His-Gly

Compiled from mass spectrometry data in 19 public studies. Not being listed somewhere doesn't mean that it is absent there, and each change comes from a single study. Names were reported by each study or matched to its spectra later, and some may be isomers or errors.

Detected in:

- fruiting body (Auricularia heimuer); 1 study
- whole larva (Bombyx mori); 1 study
- jejunal contents (Bos taurus); 1 study
- liver (Eleutheronema tetradactylum); 1 study
- mycelium (Fusarium oxysporum); 1 study
- jejunal contents (Gallus gallus); 1 study
- root (Glycine max); 1 study
- saliva (Homo sapiens); 1 study
- feces (Homo sapiens); 1 study
- semen (Homo sapiens); 1 study
- colon contents (Mus musculus); 1 study
- colon (Mus musculus); 1 study
- liver (Mus musculus); 1 study
- feces (Mus musculus); 1 study
- intestinal contents (Mus musculus); 1 study
- intestinal contents (Mus musculus with Escherichia coli); 1 study
- stomach (Mus musculus); 1 study
- NIH-3T3 cells (Mus musculus); 1 study
- cultured cells (Saccharomyces cerevisiae); 1 study

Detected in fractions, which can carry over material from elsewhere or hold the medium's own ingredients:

- cultured cells, extracellular vesicles (Alicyclobacillus acidoterrestris); 1 study
- cultured cells, extracellular vesicles (Shewanella oneidensis); 1 study

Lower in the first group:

- salt stress vs untreated — roots of soybean (Glycine max) plants — 7.4x (n=4)